Serum phospholipids in mild versus asymptomatic COVID-19 (negative-mode lipidomics)

Serum lipids from adults with mild COVID-19, meaning fever, respiratory symptoms and pneumonia on imaging, were compared with those from infected adults without symptoms. Patients with major comorbidities had been excluded. Lipids were measured by untargeted reversed-phase LC-MS in negative ion mode.

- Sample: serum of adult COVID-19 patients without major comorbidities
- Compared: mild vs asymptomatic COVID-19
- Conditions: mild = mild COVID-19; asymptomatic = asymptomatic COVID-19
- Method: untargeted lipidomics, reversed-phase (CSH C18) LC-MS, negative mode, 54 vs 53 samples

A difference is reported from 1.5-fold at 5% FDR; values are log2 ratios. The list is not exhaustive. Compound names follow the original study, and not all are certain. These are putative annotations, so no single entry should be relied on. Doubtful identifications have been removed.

Of 41 compounds tested, none was higher and 2 lower in “mild” than in “asymptomatic”.

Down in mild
Molecule	Log2 ratio
PE 18:2_18:2	-0.9
PE 18:1_18:2	-0.7

Both listed phospholipids, PE 18:2_18:2 and PE 18:1_18:2, are linoleate-containing ethanolamine phospholipids, and both are lower in mild disease.